# PI 35:2

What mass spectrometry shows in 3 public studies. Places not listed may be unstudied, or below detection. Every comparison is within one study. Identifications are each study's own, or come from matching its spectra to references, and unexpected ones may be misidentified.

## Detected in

  heart left ventricle (Homo sapiens): 1 study
  esophageal squamous cell carcinoma cells (Homo sapiens): 1 study
  heart (Mus musculus): 1 study